Title: Metabolites in leaves of Peucedanum praeruptorum at the vegetative stage (negative-mode LC-MS)

Peucedanum praeruptorum (Apiaceae) is a traditional Chinese medicinal herb whose roots accumulate coumarins. Leaves harvested at the vegetative stage were extracted with 70% methanol and profiled by untargeted reverse-phase UPLC-MS/MS in negative ion mode.

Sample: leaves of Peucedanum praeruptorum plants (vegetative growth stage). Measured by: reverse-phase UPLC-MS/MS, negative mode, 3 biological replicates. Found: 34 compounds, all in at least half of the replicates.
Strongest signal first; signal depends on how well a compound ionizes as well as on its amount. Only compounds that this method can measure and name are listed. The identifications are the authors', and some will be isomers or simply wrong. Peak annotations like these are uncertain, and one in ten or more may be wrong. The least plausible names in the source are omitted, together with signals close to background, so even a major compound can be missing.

- Malic acid
- Citric acid
- Mannitol
- Tyrosine
- Cryptochlorogenic acid
- Shikimic acid
- 2-Isopropylmalic acid
- cis-Aconitic acid
- Gluconic acid
- Nodakenin
- Succinic acid
- Pantothenic acid
- Tryptophan
- Neochlorogenic acid
- Guanosine
- Ribose
- Uridine
- 4-Hydroxybenzoic acid
- 3,5-Dicaffeoylquinic acid
- 4-Hydroxybenzaldehyde
- 2-Oxoglutaric acid
- 3-Hydroxy-3-methylglutaric acid
- UDP-galactose
- Phenylpyruvic acid
- 2-Oxobutanoic acid
- Scopoletin
- Azelaic acid
- Protocatechuic acid
- Malonic acid
- Aspartic acid
- Quercetin 3-O-glucuronide
- Abscisic acid
- Caffeic acid
- 16-Hydroxyhexadecanoic acid

Along with malic acid, citric acid and mannitol, leaves show prominent caffeoylquinic acids (cryptochlorogenic acid, neochlorogenic acid, 3,5-dicaffeoylquinic acid) and their precursor shikimic acid. These are phenylpropanoid esters common in green tissue.